# 1-Carboxyethylvaline

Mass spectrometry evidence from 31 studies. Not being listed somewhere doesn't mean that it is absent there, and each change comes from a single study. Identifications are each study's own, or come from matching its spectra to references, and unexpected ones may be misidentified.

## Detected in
blood plasma (Homo sapiens)	7 studies
blood serum (Homo sapiens)	4 studies
blood serum (Mus musculus)	3 studies
urine (Homo sapiens)	2 studies
feces (Homo sapiens)	2 studies
liver (Mus musculus)	2 studies
Ramos cells (Homo sapiens)	1 study
skin (Homo sapiens)	1 study
glioblastoma xenograft (Homo sapiens with Mus musculus)	1 study
pancreas (Homo sapiens)	1 study
gastrocnemius muscle (Mus musculus)	1 study
lung (Mus musculus)	1 study
lens (Mus musculus)	1 study
lens fiber cells (Mus musculus)	1 study
skeletal muscle (Mus musculus)	1 study
visceral white adipose tissue (Mus musculus)	1 study
embryonic stem cells (Mus musculus)	1 study
prostate (Mus musculus)	1 study
placenta (Mus musculus)	1 study
quadriceps muscle (Mus musculus)	1 study
brain (Mus musculus)	1 study
striatum (Mus musculus)	1 study
blood serum (Rattus norvegicus)	1 study
blood serum (Sus scrofa)	1 study
heart (Sus scrofa)	1 study

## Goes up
venous blood serum of healthy adult men; after maximal exercise vs at rest, untrained men: 4.2× (n=7)
venous blood serum of healthy adult men; after maximal exercise vs at rest, endurance athletes: 3.5× (n=11)
venous blood serum of healthy adult men; after maximal exercise vs at rest, natural bodybuilders: 3.1× (n=9)
venous blood serum of healthy adult men; after maximal exercise vs at rest, sprinters: 3.2× (n=8)
lyophilized dairy products made from cow's milk; yogurt (fermented) vs non-fermented milk: quantified only in yogurt (n=5)
pancreatic tissue from patients with pancreatic ductal adenocarcinoma; PDAC tumor vs non-tumor pancreatic tissue: 1.8× (n=33)

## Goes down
human Ramos Burkitt lymphoma cells; BCR knockout vs wild type, both with oligomycin (1 µM overnight): 2.7× (n=4)
skin biopsies from the lower leg of older human adults; acute wound edge day 1 vs unwounded skin: 2.6× (n=13)
skin biopsies from the lower leg of older human adults; acute wound edge day 7 vs unwounded skin: 2× (n=13)
skin biopsies from the lower leg of older human adults; chronic venous ulcer edge vs unwounded skin: 1.7× (n=9)